## Metabolites extracted from a long-term PAH-exposed agricultural soil (silty clay loam) after greenhouse incubation

Agricultural soil from around a steel plant, with long-term low-level polycyclic aromatic hydrocarbon (PAH) pollution, was air-dried, sieved and incubated for 100 days in a greenhouse without any added PAHs. Small molecules were extracted with methanol, water and ethyl acetate, derivatized and measured by gas chromatography–time-of-flight mass spectrometry. Soil extracts combine compounds made by the microbial community with residues of plants and other organic matter.

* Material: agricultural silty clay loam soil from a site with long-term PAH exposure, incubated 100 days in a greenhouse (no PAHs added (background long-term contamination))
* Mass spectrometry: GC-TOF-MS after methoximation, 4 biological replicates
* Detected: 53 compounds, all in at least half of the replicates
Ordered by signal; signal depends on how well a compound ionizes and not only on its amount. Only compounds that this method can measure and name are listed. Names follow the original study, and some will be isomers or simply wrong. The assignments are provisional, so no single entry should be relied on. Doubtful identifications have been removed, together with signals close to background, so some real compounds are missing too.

1. Glycerol
2. Trehalose
3. Stearic acid
4. Palmitic acid
5. Lactic acid
6. MG 16:0
7. Monostearin
8. Sucrose
9. Fructose
10. 3-Hydroxybutyric acid
11. Myristic acid
12. Palmitoleic acid
13. Glycine
14. Fucose
15. Lignoceric acid
16. Behenic acid
17. Glycolic acid
18. Arachidic acid
19. Oxalic acid
20. Ethanolamine
21. Uracil
22. Malic acid
23. Benzoic acid
24. Ribose
25. Hexacosanoic acid
26. Heptadecanoic acid
27. 4-Hydroxybenzoic acid
28. Caprylic acid
29. Pentadecanoic acid
30. Ergosterol
31. Cellobiose
32. Mannitol
33. Xylose
34. Capric acid
35. myo-Inositol
36. Azelaic acid	seen in 3 of 4
37. 9-Fluorenone	seen in 3 of 4
38. Urea
39. Gluconic acid
40. Lauric acid
41. 1-Hexadecanol
42. 4-Hydroxybenzaldehyde
43. Guanine
44. Glucose
45. Glutaric acid
46. Phosphate
47. Asparagine
48. Linoleic acid
49. beta-Sitosterol	seen in 3 of 4
50. Succinic acid	seen in 2 of 4
51. Glycerol 1-phosphate	seen in 3 of 4
52. Arabitol	seen in 3 of 4
53. Glyceric acid

Glycerol, the disaccharide trehalose and long-chain saturated fatty acids lead the list. Trehalose is a compatible solute made by many soil bacteria and fungi, and the fungal membrane sterol ergosterol is also detected. 9-Fluorenone, an oxidation product of the PAH fluorene, appears at low intensity, which fits soil with a history of PAH exposure.